# CL 72:10

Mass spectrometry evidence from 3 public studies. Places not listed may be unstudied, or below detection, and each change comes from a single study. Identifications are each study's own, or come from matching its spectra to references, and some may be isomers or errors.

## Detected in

* heart left ventricle (Homo sapiens) — 1 study
* gastrocnemius muscle (Mus musculus) — 1 study
* heart (Mus musculus) — 1 study

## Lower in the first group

* heart of mice; Taz knockout vs wild type, both on control chow: 14× (n=6)